PI 16:0_22:5

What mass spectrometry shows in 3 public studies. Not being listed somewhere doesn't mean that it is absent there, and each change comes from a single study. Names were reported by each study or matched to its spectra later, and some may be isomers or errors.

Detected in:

blood (Homo sapiens)  1 study
blood plasma (Homo sapiens)  1 study
cerebral cortex (Homo sapiens)  1 study
breast cancer cell lines (Homo sapiens)  1 study